TG 16:0_36:0

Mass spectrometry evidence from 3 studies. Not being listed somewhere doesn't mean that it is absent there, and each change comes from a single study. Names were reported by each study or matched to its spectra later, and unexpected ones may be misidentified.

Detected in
N/TERT-1 cells (Homo sapiens) — 1 study
EO771 cells (Mus musculus) — 1 study

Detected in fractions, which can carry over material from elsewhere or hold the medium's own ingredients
BV-2 cells, culture medium (Mus musculus) — 1 study

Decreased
palmitoleic acid (5 µM, 2 days) vs DMSO [mouse EO771 breast cancer cells]: 4-fold (n=3)